# Metabolites detected in human cerebral artery thrombi by reverse-phase LC-MS in negative mode

Thrombi retrieved by mechanical thrombectomy from patients with ischemic stroke caused by large vessel occlusion were homogenized and extracted with methanol for untargeted metabolomics. Some patients were given intravenous alteplase, a clot-dissolving plasminogen activator, before thrombectomy. Negative ionization mainly detects acidic compounds such as carboxylic acids, sugar acids and oxidized fatty acids.

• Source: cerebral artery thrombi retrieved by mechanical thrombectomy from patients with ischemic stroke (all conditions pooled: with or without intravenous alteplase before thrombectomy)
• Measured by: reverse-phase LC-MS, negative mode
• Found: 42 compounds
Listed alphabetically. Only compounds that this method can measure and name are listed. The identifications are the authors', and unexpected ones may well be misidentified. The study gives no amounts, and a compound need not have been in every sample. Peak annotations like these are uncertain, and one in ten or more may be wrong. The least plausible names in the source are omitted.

• 12,13-DiHOME
• 16-Hydroxyhexadecanoic acid
• 9,12,13-TriHOME
• Acetylglycine
• AMP
• Arginine
• Asparagine
• Aspartic acid
• Azelaic acid
• Citric acid
• Citrulline
• Ferulic acid
• Fumaric acid
• Gluconic acid
• Glucose 6-phosphate
• Glutamic acid
• Glutamine
• Glyceric acid
• GMP
• Histidine
• Ile-Leu
• IMP
• Lactic acid
• Malic acid
• N-Acetylneuraminic acid
• Phosphate
• Pimelic acid
• Prostaglandin F2alpha
• Pyroglutamic acid
• Pyruvic acid
• Quinic acid
• Sebacic acid
• Sorbitol
• Suberic acid
• Succinic acid
• Taurine
• Tetradecanedioic acid
• Threonic acid
• Threonine
• Undecanedioic acid
• Uric acid
• Urocanic acid

Glycolysis and citric-acid-cycle acids appear together here: lactic, pyruvic, citric, succinic, fumaric and malic acids. Oxidized linoleic acid products (12,13-DiHOME, 9,12,13-TriHOME) and prostaglandin F2alpha are also detected, alongside a series of dicarboxylic acids from pimelic to tetradecanedioic acid. Plant-derived compounds such as quinic and ferulic acid probably reflect diet via the trapped blood.